Metabolites in leaves of Plantago lanceolata (ribwort plantain), negative-mode LC-MS

Ribwort plantain (Plantago lanceolata) is a drought-tolerant forage herb. Leaves were taken from pot-grown plants of two varieties, some kept well watered and others given PEG6000 to simulate drought, and methanol extracts were profiled by untargeted reverse-phase LC-MS in negative ion mode. This list pools all of these plants, so it describes the leaf in general and not any one condition.

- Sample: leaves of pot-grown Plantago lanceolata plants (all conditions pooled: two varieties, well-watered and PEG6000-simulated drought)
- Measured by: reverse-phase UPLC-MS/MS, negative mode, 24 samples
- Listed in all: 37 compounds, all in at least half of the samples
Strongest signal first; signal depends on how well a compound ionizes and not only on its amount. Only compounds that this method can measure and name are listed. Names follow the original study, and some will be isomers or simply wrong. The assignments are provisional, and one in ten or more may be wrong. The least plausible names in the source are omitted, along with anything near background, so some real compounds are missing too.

- FA 18:2;O3
- Luteolin
- Citric acid
- Geniposidic acid
- 9,12,13-TriHOME
- Aucubin
- Apigenin
- Isocitric acid
- Uridine
- DGMG 18:3
- MGMG 18:3
- Vanillic acid
- Catalpol
- Acteoside
- Pheophorbide A
- Feruloylquinic acid
- Ursolic acid
- Threonic acid
- 2-Isopropylmalic acid
- LPE 18:2
- LPE 18:3
- Caffeic acid hexoside
- Tyr-Ile
- Phe-Ile
- 12,13-DiHOME
- 9,10-DiHOME
- Leu-Ile
- LPE 16:0
- Cytidine
- Val-Ile
- Val-Phe
- 3-Isopropylmalic acid
- Thr-Leu
- Caffeoylquinic acid
- Luteolin 7-glucoside
- Phe-Val
- Ser-Phe

The iridoid glycosides aucubin, catalpol and geniposidic acid appear together with the phenylethanoid glycoside acteoside (verbascoside), a combination characteristic of plantains. The flavones luteolin and apigenin also rank high, as do oxidized C18 fatty acids such as FA 18:2;O3 and 9,12,13-TriHOME, while the DiHOMEs are minor. Because drought-treated and well-watered plants are pooled, the ranking may partly reflect compounds that respond to drought.